TG 18:1_34:1

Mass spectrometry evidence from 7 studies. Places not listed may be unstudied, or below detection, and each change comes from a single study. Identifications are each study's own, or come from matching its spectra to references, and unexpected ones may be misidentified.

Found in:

N/TERT-1 cells (Homo sapiens) — 1 study
786-O xenograft tumor (Homo sapiens with Mus musculus) — 1 study
blood serum (Homo sapiens) — 1 study
blood plasma (Homo sapiens) — 1 study
breast cancer cell lines (Homo sapiens) — 1 study
EO771 cells (Mus musculus) — 1 study
blubber (Tursiops truncatus) — 1 study

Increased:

acute COVID-19 (at hospital admission) vs healthy controls — EDTA blood plasma of adults — 1.9-fold (n=28)
6 months after COVID-19 hospitalization vs healthy controls — EDTA blood plasma of adults — 1.6-fold (n=28)